## Metabolites in YPDM conditioned by Weissella confusa AR1038 (LC-MS, positive mode)

Weissella confusa AR1038 was grown in YPDM, a medium based on yeast extract, peptone and dextrose, and the medium was then filter-sterilized to remove the bacteria. The conditioned medium was profiled by untargeted LC-MS in positive ion mode before being used to grow yeast.

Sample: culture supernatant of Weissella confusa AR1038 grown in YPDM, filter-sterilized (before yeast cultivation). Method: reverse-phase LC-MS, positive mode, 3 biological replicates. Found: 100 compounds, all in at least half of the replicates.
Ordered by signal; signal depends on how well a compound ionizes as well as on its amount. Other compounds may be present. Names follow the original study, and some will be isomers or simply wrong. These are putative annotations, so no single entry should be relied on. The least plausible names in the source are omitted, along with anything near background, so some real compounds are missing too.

Rank	Metabolite
1	Isoleucine
2	Betaine
3	Leu-Val
4	Lysine
5	Val-Val
6	Citrulline
7	Leu-Ser
8	Adenine
9	Leu-Ile
10	Ornithine
11	Val-Pro
12	Gly-Val
13	Ala-Val
14	Nicotinic acid
15	Pro-Asn
16	Leu-Thr
17	Hypoxanthine
18	Asp-Phe
19	Phytosphingosine
20	gamma-Glu-Leu
21	gamma-Glu-Val
22	Val-Lys
23	Asp-Ile
24	Asparagine
25	Arg-Leu
26	Asn-Ile
27	Asp-Ala
28	Gly-Ile
29	Arg-Val
30	Saccharopine
31	Leu-Asn
32	Methionine sulfoxide
33	Uracil
34	Ala-Leu
35	Val-Asp
36	Spermidine
37	Pro-Met
38	Fructoselysine
39	Ala-Pro
40	Gly-Tyr
41	Asp-Arg
42	Ser-Val
43	Leu-Arg
44	Phenylalanine
45	1-Methyladenosine
46	Phe-Thr
47	Pro-Gln
48	Asp-Trp
49	Phe-Val
50	Pro-Ala
51	Ser-Ile
52	Pro-Asp
53	Phosphocholine
54	Ala-Arg
55	Lys-Lys
56	Leu-Phe
57	Ser-Asp
58	Leu-Tyr
59	Gln-Leu
60	Ser-Thr
61	Pro-Trp
62	Asp-Met
63	His-Asp
64	Val-Trp
65	His-Leu
66	Riboflavin
67	Tyr-Thr
68	Ile-Trp
69	Methionine
70	His-Lys
71	Phe-Pro
72	Ala-Asp
73	Sphinganine
74	Tyr-Asp
75	Asp-Val
76	Phe-Ala
77	Pro-Pro
78	Cytidine
79	CMP
80	Val-Leu
81	GMP
82	gamma-Glu-Tyr
83	Lys-Leu
84	Pro-Phe
85	Ile-Asp
86	2-Aminobutyric acid
87	Pro-Val
88	Ile-Ser
89	N-Acetylglutamic acid
90	Tyr-Ala
91	Pro-Arg
92	His-Tyr
93	NAD+
94	Lys-Phe
95	Tyr-Pro
96	Phe-Gly
97	Trp-Pro
98	Pro-Thr
99	Tyr-Leu
100	Leu-Met

Citrulline and ornithine are among the more abundant compounds. This fits the arginine deiminase pathway, by which many lactic acid bacteria break down arginine. Dipeptides from the peptone remain prominent.